## Volatile and semi-volatile compounds in feces of adult male giant pandas (Ailuropoda melanoleuca) with natural mating ability, before exposure to an estrous female

Feces from adult male giant pandas that had achieved natural mating were sampled before the males were exposed to an estrous female. Compounds released into the headspace of warmed fecal samples were captured on a solid-phase microextraction fibre and identified by gas chromatography–mass spectrometry, with names assigned by library matching of spectra and retention indices. Giant pandas feed almost entirely on bamboo but keep a carnivore-type gut, so their feces carry both plant-derived compounds and products of microbial fermentation.

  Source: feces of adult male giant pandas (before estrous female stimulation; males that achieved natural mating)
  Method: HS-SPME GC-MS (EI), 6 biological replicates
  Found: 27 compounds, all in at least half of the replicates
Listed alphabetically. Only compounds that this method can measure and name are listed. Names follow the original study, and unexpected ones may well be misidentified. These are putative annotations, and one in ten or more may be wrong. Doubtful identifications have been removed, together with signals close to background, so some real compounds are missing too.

  (E)-beta-Farnesene
  1-Hexanol
  1-Penten-3-ol
  2,3-Butanediol
  2-Ethylfuran
  2-Hexen-1-ol
  2-Hexenal
  2-Methoxy-4-vinylphenol
  2-Methylbutyric acid
  2-Pentanone
  2-Penten-1-ol
  2-Phenylethanol
  3-Hexen-1-ol
  Acetoin
  Benzaldehyde
  Benzyl alcohol
  Butyric acid
  Hexanal
  Isobutyric acid
  Lactic acid
  Nonanal
  Palmitaldehyde
  Palmitic acid
  Pentadecanoic acid
  Phytol
  Propionic acid
  Stearic acid

Many of the compounds detected are six-carbon 'green leaf' volatiles such as hexanal, 2-hexenal, 3-hexen-1-ol and 1-hexanol, together with phytol, a breakdown product of chlorophyll, all consistent with a bamboo diet. Short- and branched-chain fatty acids (propionic, butyric, isobutyric and 2-methylbutyric acids) also appear; these are typical products of gut microbial fermentation. All identifications are putative, based on library matching of spectra and retention indices.